## 12-Hydroxydodecanoic acid

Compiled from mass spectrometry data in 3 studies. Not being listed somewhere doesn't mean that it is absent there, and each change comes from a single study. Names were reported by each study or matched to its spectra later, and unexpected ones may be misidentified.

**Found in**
- blood plasma (Equus caballus) — 1 study
- blood plasma (Homo sapiens) — 1 study
- blood serum (Mus musculus) — 1 study